## PG 16:0_16:1

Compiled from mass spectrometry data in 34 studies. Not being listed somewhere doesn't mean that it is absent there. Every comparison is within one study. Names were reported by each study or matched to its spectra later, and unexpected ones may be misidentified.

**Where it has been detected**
• leaf (Camellia sinensis) — 2 studies
• cultured cells (Candida albicans) — 2 studies
• cultured cells (Pseudomonas aeruginosa) — 2 studies
• shoot (Arabidopsis thaliana) — 1 study
• root (Brassica rapa) — 1 study
• liver (Canis lupus familiaris) — 1 study
• lung (Canis lupus familiaris) — 1 study
• lung (Canis lupus familiaris with Toxocara canis) — 1 study
• whole adult (Drosophila melanogaster) — 1 study
• cultured cells (Emiliania huxleyi) — 1 study
• cultured cells (Emiliania huxleyi with Emiliania huxleyi virus) — 1 study
• cultured cells (Escherichia coli) — 1 study
• HEK293T cells (Homo sapiens) — 1 study
• LIM1215 cells (Homo sapiens) — 1 study
• HEC-1-B cells (Homo sapiens) — 1 study
• N/TERT-1 cells (Homo sapiens) — 1 study
• colon (Macaca fascicularis) — 1 study
• cancer-associated adipocytes (Mus musculus) — 1 study
• heart (Mus musculus) — 1 study
• skin (Mus musculus) — 1 study
• colon (Mus musculus) — 1 study
• kidney (Mus musculus) — 1 study
• macrophages (Mus musculus) — 1 study
• colon contents (Mus musculus) — 1 study
• colon contents (Mus musculus with Trichinella spiralis) — 1 study
• liver (Mus musculus) — 1 study
• cultured cells (Mycolicibacterium smegmatis) — 1 study
• cultured cells (Pasteurella multocida) — 1 study
• blubber (Tursiops truncatus) — 1 study
• berry (Vitis vinifera) — 1 study
• leaf (Zea mays) — 1 study

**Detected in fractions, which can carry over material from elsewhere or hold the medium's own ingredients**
• flight muscle, mitochondria (Drosophila melanogaster) — 1 study
• Huh7 cells, Golgi apparatus (Homo sapiens) — 1 study

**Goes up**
• high-fat diet vs normal control chow [kidneys of 8-month-old female C57BL/6J mice]: 1.5x (n=3)

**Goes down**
• Trichinella spiralis infection (8 dpi) vs uninfected [colon contents of male C57BL/6 mice]: 9.7x (n=6)
• ischemia-reperfusion injury (45 days) vs uninjured, young mice [kidneys of male C57BL/6J mice]: 1.8x (n=3)
• ischemia-reperfusion injury (45 days) vs uninjured, aged mice [kidneys of male C57BL/6J mice]: 2x (n=3)
• early-stage lung adenocarcinoma tumour vs paired normal adjacent tissue [resected lung tissue from patients with early-stage lung adenocarcinoma]: 2.1x (n=65)